Title: Plasma metabolites (negative ion) in rats fed a high-fat high-fructose diet versus basal chow

Male Sprague-Dawley rats received either a basal chow diet with water or a 45%-fat diet with a fructose-glucose syrup solution for 10 weeks. This high-fat high-fructose regimen models the weight gain, dyslipidaemia and insulin resistance of unhealthy Western-style eating. Plasma was profiled by untargeted reverse-phase LC-MS in negative ion mode.

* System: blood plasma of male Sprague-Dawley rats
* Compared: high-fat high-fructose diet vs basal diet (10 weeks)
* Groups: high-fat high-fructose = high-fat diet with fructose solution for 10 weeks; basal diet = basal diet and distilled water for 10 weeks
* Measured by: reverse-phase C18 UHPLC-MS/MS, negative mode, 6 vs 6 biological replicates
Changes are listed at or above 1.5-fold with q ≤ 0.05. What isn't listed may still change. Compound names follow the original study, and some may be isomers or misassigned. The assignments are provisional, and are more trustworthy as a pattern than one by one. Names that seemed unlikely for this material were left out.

Of 85 compounds compared, 11 were higher and 20 lower in “high-fat high-fructose” than in “basal diet”.

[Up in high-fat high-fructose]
Name	Factor	Consistent replicates	q
N-Oleoylglycine	2.3×	6/6	0.0003
Biliverdin	2.1×	6/6	0.001
5-Hydroxyindoleacetic acid	2.1×	6/6	0.0003
LPE 22:6	2×	6/6	0.002
N-Stearoyltaurine	1.9×	6/6	0.0002
Glycerophosphoethanolamine	1.8×	6/6	0.02
3-Hydroxydodecanoic acid	1.6×	6/6	0.003
12-HETE	1.6×	6/6	0.01
3-Hydroxyisovaleric acid	1.6×	6/6	0.001
3-Hydroxydecanoic acid	1.6×	6/6	0.02
N-Palmitoyltaurine	1.5×	6/6	0.0007

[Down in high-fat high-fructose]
Compound	Factor	Consistent replicates	q
3-(3-Hydroxyphenyl)propionic acid sulfate	10×	6/6	0.0002
Hippuric acid	8.8×	6/6	1e-06
Ursodeoxycholic acid	8.2×	6/6	0.002
Deoxycholic acid	5.9×	5/6	0.03
7-Ketolithocholic acid	4.4×	6/6	0.001
alpha-CEHC	4.1×	6/6	4e-06
9,10-DiHOME	3.5×	6/6	1e-06
p-Coumaric acid sulfate	3.2×	6/6	0.01
Phenol sulfate	3.1×	6/6	0.01
Taurochenodeoxycholic acid	2.9×	5/6	0.02
p-Cresol glucuronide	2.9×	6/6	0.0007
p-Cresol sulfate	2.7×	6/6	0.006
LPI 18:1	2.6×	6/6	0.0008
LPI 18:2	2.3×	6/6	0.0006
Phenylacetylglycine	2.3×	6/6	0.001
Indoxyl sulfate	2.1×	6/6	0.001
Deoxyuridine	1.9×	6/6	0.002
Riboflavin	1.8×	6/6	0.002
Stearoylglycine	1.6×	6/6	0.04
LPI 16:0	1.6×	6/6	0.003

The strongest falls on the high-fat high-fructose diet are in microbial phenolic metabolites such as 3-(3-hydroxyphenyl)propionic acid sulfate and hippuric acid, and in secondary bile acids including ursodeoxycholic, deoxycholic and 7-ketolithocholic acid. Rises are modest and include N-oleoylglycine, N-acyl taurines, LPE 22:6 and 12-HETE. The two diets also differ in their plant-derived fibre and polyphenols, which feed these microbial pathways.